== Amino acids and biogenic amines in rhesus macaque plasma early in Plasmodium knowlesi infection ==

Male rhesus macaques were inoculated intravenously with Plasmodium knowlesi sporozoites and sampled over the course of acute infection. This is EDTA blood plasma from the first sampling point of the time course. Amino acids and biogenic amines were quantified by targeted LC-MS/MS against calibration standards.

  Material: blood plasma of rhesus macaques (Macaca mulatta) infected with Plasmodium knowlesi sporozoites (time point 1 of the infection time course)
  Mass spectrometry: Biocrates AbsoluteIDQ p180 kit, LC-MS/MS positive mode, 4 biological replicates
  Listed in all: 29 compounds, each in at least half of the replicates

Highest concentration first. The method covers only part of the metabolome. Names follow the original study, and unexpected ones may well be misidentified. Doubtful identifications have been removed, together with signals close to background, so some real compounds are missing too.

  Glutamine
  Lysine
  Alanine
  Valine
  Proline
  Serine
  Leucine
  Histidine
  Threonine
  Arginine
  Isoleucine
  Taurine
  Creatinine
  Phenylalanine
  Glutamic acid
  Tyrosine
  Tryptophan
  Asparagine
  Ornithine
  Citrulline
  Kynurenine
  2-Aminoadipic acid
  Putrescine
  ADMA
  Methionine sulfoxide
  SDMA [detected in 2 of 4]
  Carnosine [detected in 2 of 4]
  DOPA [detected in 3 of 4]
  Spermine [detected in 3 of 4]

Glutamine has the largest share, followed by lysine, alanine and valine, as expected for circulating plasma.